Title: Serum metabolites in Sprague-Dawley rats after four weeks of cigarette smoke exposure

Sprague-Dawley rats were placed in a smoke chamber with 15 lit cigarettes for 45 minutes each day to model the development of chronic obstructive pulmonary disease (COPD). Unexposed rats of the same cohort were sampled at the same time as controls. Serum was profiled by untargeted HILIC LC-MS/MS in positive ion mode. Nicotine is taken up from tobacco smoke and converted mainly in the liver to cotinine, which is cleared more slowly than nicotine and is widely used as a biomarker of smoke exposure.

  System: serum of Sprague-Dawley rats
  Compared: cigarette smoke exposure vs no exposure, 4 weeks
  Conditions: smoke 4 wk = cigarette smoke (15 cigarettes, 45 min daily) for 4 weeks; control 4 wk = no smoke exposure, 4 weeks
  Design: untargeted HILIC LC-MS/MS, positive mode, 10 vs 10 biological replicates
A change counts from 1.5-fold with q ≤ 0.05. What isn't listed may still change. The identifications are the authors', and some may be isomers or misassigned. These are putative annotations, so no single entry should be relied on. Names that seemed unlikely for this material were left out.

Of 126 compounds tested, 2 were higher and none lower in “smoke 4 wk” than in “control 4 wk”.

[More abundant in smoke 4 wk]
  Cotinine — 6.3-fold, 10/10 agree, q=3e-11
  Nicotine — 1.8-fold, 10/10 agree, q=3e-05

Nicotine and its main metabolite cotinine were both higher in smoke-exposed rats, reflecting direct uptake of tobacco constituents. Cotinine showed the larger difference, consistent with its slower clearance. The time between the last exposure and blood collection is not stated, which affects circulating nicotine levels.